## Heart metabolites in a mouse model of cardiovascular-kidney-metabolic syndrome compared with control mice

Cardiovascular-kidney-metabolic (CKM) syndrome describes the linked progression of metabolic disorders such as obesity and diabetes, chronic kidney disease and heart disease. Hearts were taken from mice with a model of this syndrome and from control mice, snap-frozen, and profiled by gas chromatography-mass spectrometry after chemical derivatization. The study was set up to test kidney-targeted delivery of empagliflozin, an SGLT2 inhibitor that blocks glucose reabsorption in the proximal tubule. This comparison covers model hearts against controls.

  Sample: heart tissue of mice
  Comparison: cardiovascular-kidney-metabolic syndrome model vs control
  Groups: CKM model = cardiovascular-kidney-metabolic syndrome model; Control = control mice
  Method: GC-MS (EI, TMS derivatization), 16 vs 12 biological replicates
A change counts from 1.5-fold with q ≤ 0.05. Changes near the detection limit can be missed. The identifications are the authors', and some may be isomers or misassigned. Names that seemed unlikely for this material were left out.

Of 16 compounds compared, none was higher and 3 lower in “CKM model” than in “Control”.

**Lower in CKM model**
Inosine: 4.8×, 14/16 agree, q=0.04; Palmitoleic acid: 4.5×, 14/16 agree, q=0.03; Creatinine: 3.1×, 11/12 agree, q=0.03.

Inosine, palmitoleic acid and creatinine were lower in the model hearts. Inosine arises from breakdown of adenine nucleotides, and cardiac levels are sensitive to the delay between death and freezing. Creatinine forms non-enzymatically from creatine and phosphocreatine, the heart's energy buffer.